== Metabolites in human whole blood, plasma and red blood cells sampled over 24 hours ==

Four adult volunteers gave venous blood at 9:00 after an overnight fast, again at 10:00 and at 13:00 before lunch without breakfast, and at 9:00 the next morning after normal meals and another overnight fast. Heparinized blood was quenched in cold methanol, either directly or after plasma and red blood cells were separated by gentle centrifugation at room temperature. Polar metabolites were measured by hydrophilic-interaction LC-MS in positive ion mode and normalized to added internal standards.

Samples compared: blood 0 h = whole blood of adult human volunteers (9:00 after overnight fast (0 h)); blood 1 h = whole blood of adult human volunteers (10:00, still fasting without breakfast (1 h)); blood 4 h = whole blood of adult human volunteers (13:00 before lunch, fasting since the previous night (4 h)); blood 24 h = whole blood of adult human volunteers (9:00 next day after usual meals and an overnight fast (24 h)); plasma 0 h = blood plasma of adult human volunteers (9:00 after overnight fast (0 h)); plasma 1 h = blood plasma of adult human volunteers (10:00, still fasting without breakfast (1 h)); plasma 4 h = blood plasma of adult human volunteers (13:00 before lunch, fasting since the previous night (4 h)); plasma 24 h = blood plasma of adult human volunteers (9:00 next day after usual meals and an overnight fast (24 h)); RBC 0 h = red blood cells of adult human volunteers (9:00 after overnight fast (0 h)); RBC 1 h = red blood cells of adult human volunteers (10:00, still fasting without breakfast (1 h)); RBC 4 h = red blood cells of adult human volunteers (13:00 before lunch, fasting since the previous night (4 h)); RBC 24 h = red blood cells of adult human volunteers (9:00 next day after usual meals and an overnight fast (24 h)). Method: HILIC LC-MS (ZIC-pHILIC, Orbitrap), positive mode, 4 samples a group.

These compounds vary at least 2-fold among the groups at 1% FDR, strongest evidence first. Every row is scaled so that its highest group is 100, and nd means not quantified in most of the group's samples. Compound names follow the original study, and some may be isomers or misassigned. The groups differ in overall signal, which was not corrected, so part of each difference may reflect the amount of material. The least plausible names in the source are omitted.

metabolite	blood 0 h	blood 1 h	blood 4 h	blood 24 h	plasma 0 h	plasma 1 h	plasma 4 h	plasma 24 h	RBC 0 h	RBC 1 h	RBC 4 h	RBC 24 h
NADP+	54	54	69	52	<1	<1	<1	<1	96	92	100	85
Glutathione disulfide	60	62	69	70	<1	<1	<1	<1	85	100	93	100
NAD+	51	50	55	50	<1	1	1	<1	90	100	90	86
GTP	55	57	71	67	<1	<1	1	<1	80	78	86	100
Ophthalmic acid	49	48	52	49	<1	<1	<1	<1	86	99	100	85
ATP	66	69	76	73	1	1	1	1	87	98	94	100
IMP	53	52	54	50	<1	<1	<1	<1	92	100	83	96
ADP	63	58	62	58	2	2	2	2	91	100	94	98
N-Acetylglucosamine	67	71	70	62	3	3	3	2	98	100	99	100
Nicotinamide	60	69	75	79	3	4	5	4	82	93	98	100
AMP	39	42	42	43	2	2	3	2	75	100	86	83
GDP-glucose	84	100	88	84	4	4	5	5	74	86	83	75
Adenosine	5	4	5	4	76	93	100	88	3	2	3	3
S-Adenosylmethionine	82	67	57	54	4	4	4	2	100	82	76	59
CAR 3:0	72	71	70	56	15	13	12	13	98	88	99	100
3-Carboxypropyl trimethylammonium	66	65	70	59	14	14	14	14	92	100	92	88
Carnosine	85	89	100	95	11	7	13	8	56	83	64	72
Trimethyllysine	66	67	66	57	19	20	16	14	96	100	92	89
CAR 14:0	66	28	44	33	38	3	24	20	94	81	65	100
Creatine	81	78	81	78	13	15	16	16	93	100	96	91
Adenine	56	56	62	81	23	26	28	29	71	82	90	100
Kynurenine	71	71	64	58	82	100	97	92	42	36	37	35
CAR 2:0	71	69	72	51	25	23	29	22	100	96	96	90
N-Acetylcarnosine	49	43	38	36	91	100	88	91	16	16	14	14
Stachydrine	62	69	68	57	23	24	24	18	93	100	98	88
Tryptophan	69	69	61	58	97	100	91	97	49	39	40	40
N-Acetylarginine	38	38	40	40	89	91	95	100	25	26	25	27
CAR 10:0	65	70	76	71	79	100	100	99	44	32	39	43
N-Acetylornithine	33	39	37	26	32	24	33	23	60	100	69	40
CAR 8:0	63	70	77	69	75	98	95	100	43	37	42	43
CTP	93	94	100	91	33	43	56	53	51	43	54	75
Pantothenic acid	79	78	76	75	31	34	35	38	97	93	94	100
CDP-ethanolamine	51	49	55	38	65	79	88	100	24	30	34	43
N-Acetylglutamic acid	52	51	53	100	37	26	21	100	31	35	28	89
Dimethyllysine	60	62	66	64	90	96	88	100	44	40	45	49

Most nucleotides, along with NAD+ and NADP+, glutathione disulfide and ophthalmic acid, are high in whole blood and red cells but barely detected in plasma, which fits their confinement inside erythrocytes. Plasma carries the highest levels of adenosine, N-acetylcarnosine, N-acetylarginine, tryptophan and kynurenine, and most rows change little between timepoints, though N-acetylglutamic acid peaks at 24 h in all three materials. Plasma stood at room temperature during the 15-minute separation, so labile compounds such as adenosine may have shifted ex vivo.